TG 18:1_22:6_22:6

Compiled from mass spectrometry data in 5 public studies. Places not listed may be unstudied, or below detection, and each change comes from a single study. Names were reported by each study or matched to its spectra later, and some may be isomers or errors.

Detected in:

* kidney marrow (Danio rerio); 1 study
* cultured cells (Emiliania huxleyi); 1 study
* cultured cells (Emiliania huxleyi with Emiliania huxleyi virus); 1 study
* kidney (Mus musculus); 1 study
* liver (Mus musculus); 1 study

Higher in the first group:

* brain hemisphere of adult male mice; transient MCAO (5 days, control liposomes) vs sham: 2.9× (n=5)

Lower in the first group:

* brain hemisphere of adult male mice; clodronate liposomes vs control liposomes, both 5 days after transient MCAO: 1.8× (n=5)